# Kukoamine A

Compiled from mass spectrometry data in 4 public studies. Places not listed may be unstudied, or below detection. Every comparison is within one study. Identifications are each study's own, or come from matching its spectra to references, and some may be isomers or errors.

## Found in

- bud (Lycium barbarum) [1 study]
- fruit (Solanum lycopersicum) [1 study]
- leaf (Solanum tuberosum) [1 study]
- shoot (Solanum tuberosum) [1 study]